# Metabolites in knee articular cartilage of aged versus young male mice (negative-mode LC-MS)

Articular cartilage was collected from wild-type male mice at 18 months and at 2 months of age and profiled by untargeted reverse-phase LC-MS in negative ion mode. Cartilage degeneration with age is a common route to osteoarthritis. The study reports that chondrocytes shift from glycolysis towards oxidative phosphorylation as mice age.

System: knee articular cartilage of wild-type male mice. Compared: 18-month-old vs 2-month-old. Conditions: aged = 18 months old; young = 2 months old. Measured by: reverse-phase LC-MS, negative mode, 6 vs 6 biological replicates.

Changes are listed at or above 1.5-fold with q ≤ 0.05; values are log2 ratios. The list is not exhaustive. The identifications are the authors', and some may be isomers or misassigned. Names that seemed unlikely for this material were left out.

Of 24 compounds tested, 3 were higher and 3 lower in “aged” than in “young”.

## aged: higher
- Phenol sulfate  +1.4, 6/6 agree
- N-Acetylalanine  +1.0, 6/6 agree
- Indoxyl sulfate  +1.0, 6/6 agree

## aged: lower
- N-Acetylgalactosamine 4-sulfate  -1.2, 6/6 agree
- Glutamine  -0.8, 6/6 agree
- LPE P-16:0  -0.8, 6/6 agree

Phenol sulfate and indoxyl sulfate are host-conjugated products of gut bacterial breakdown of tyrosine and tryptophan, and both are higher in the aged cartilage. N-acetylgalactosamine 4-sulfate, a building block of chondroitin sulfate, is lower, and at 2 months the cartilage is still growing.